## Metabolites detected by GC-MS in wild-type Candida glabrata cells after 3 h in DMEM

Stationary-phase wild-type Candida glabrata cells grown in YPD were moved into DMEM, a mammalian cell-culture medium used here to mimic host conditions, and incubated for 3 h at 37 °C. The cells were then collected and extracted. The polar and small lipophilic metabolites were derivatized (methoximation and silylation) and detected by gas chromatography–mass spectrometry.

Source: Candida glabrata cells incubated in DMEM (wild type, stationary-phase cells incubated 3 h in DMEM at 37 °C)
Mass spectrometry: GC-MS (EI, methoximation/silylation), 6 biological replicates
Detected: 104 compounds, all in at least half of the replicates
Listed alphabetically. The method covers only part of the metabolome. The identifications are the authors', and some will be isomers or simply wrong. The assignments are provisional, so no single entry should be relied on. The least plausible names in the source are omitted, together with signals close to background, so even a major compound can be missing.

| Molecule | Detected in |
| --- | --- |
| 2,3-Butanediol | 6/6 |
| 2-Aminoadipic acid | 3/6 |
| 2-Aminobutyric acid | 6/6 |
| 2-Hydroxyglutaric acid | 6/6 |
| 2-Isopropylmalic acid | 6/6 |
| 2-Oxobutanoic acid | 6/6 |
| 2-Oxoglutaric acid | 6/6 |
| 2-Phenylethanol | 6/6 |
| 2-Phosphoglyceric acid | 6/6 |
| 3-Phosphoglyceric acid | 6/6 |
| 4alpha-Methylzymosterol | 6/6 |
| 5'-Methylthioadenosine | 6/6 |
| 6-Phosphogluconic acid | 6/6 |
| Adenine | 6/6 |
| Adenosine | 6/6 |
| Alanine | 6/6 |
| AMP | 4/6 |
| Arabitol | 6/6 |
| Asparagine | 6/6 |
| Aspartic acid | 6/6 |
| Behenic acid | 6/6 |
| beta-Alanine | 6/6 |
| Capric acid | 6/6 |
| Caproic acid | 6/6 |
| Caprylic acid | 6/6 |
| Citric acid | 6/6 |
| Citrulline | 6/6 |
| Cystathionine | 6/6 |
| Cysteine | 6/6 |
| Ergosta-7,22-dien-3beta-ol | 6/6 |
| Erythritol | 6/6 |
| Ethanolamine | 6/6 |
| Fructose | 6/6 |
| Fructose 1,6-bisphosphate | 6/6 |
| Fructose 6-phosphate | 6/6 |
| Fumaric acid | 6/6 |
| GABA | 6/6 |
| Gluconic acid | 6/6 |
| Glucose | 6/6 |
| Glucose 6-phosphate | 6/6 |
| Glutamic acid | 6/6 |
| Glutamine | 6/6 |
| Glyceric acid | 6/6 |
| Glycerol | 6/6 |
| Glycerol 3-phosphate | 6/6 |
| Glycine | 6/6 |
| Glycolic acid | 4/6 |
| Guanosine | 6/6 |
| Histidine | 6/6 |
| Homoserine | 6/6 |
| Hypoxanthine | 6/6 |
| IMP | 6/6 |
| Inosine | 6/6 |
| Inositol 1-phosphate | 6/6 |
| Isoleucine | 6/6 |
| Lactic acid | 6/6 |
| Lauric acid | 6/6 |
| Leucine | 6/6 |
| Lysine | 6/6 |
| Malic acid | 6/6 |
| Mannose | 6/6 |
| Mannose 1-phosphate | 6/6 |
| Mannose 6-phosphate | 6/6 |
| Methionine | 6/6 |
| MG 16:0 | 6/6 |
| MG 18:0 | 6/6 |
| myo-Inositol | 6/6 |
| Myristic acid | 6/6 |
| N-Acetylglucosamine | 6/6 |
| N2-Acetylornithine | 4/6 |
| Nicotinamide | 6/6 |
| Nicotinic acid | 6/6 |
| Oleic acid | 6/6 |
| Ornithine | 6/6 |
| Palmitic acid | 6/6 |
| Palmitoleic acid | 6/6 |
| Pantothenic acid | 6/6 |
| Phenylalanine | 6/6 |
| Phosphate | 6/6 |
| Phosphoenolpyruvic acid | 6/6 |
| Phosphoethanolamine | 6/6 |
| Phytosphingosine | 6/6 |
| Proline | 6/6 |
| Putrescine | 6/6 |
| Pyridoxine | 6/6 |
| Pyroglutamic acid | 6/6 |
| Ribose | 6/6 |
| Ribulose 5-phosphate | 6/6 |
| Saccharopine | 6/6 |
| Sedoheptulose | 6/6 |
| Serine | 6/6 |
| Spermidine | 6/6 |
| Squalene | 6/6 |
| Stearic acid | 6/6 |
| Succinic acid | 6/6 |
| Threonine | 6/6 |
| Tryptophan | 6/6 |
| Tryptophol | 6/6 |
| Tyrosine | 6/6 |
| Tyrosol | 6/6 |
| Uracil | 6/6 |
| Urea | 6/6 |
| Valine | 6/6 |
| Xanthine | 6/6 |

Central carbon metabolism is well covered, with glycolytic, pentose phosphate and TCA-cycle intermediates detected. Fungus-specific metabolites also appear, including sterol intermediates of ergosterol synthesis (4alpha-methylzymosterol, ergosta-7,22-dien-3beta-ol), saccharopine and 2-aminoadipic acid from the fungal lysine pathway, and the aromatic fusel alcohols tyrosol, tryptophol and 2-phenylethanol. Some compounds, such as glucose, amino acids and pyridoxine, are also ingredients of DMEM, so medium carried over with the cells may add to them.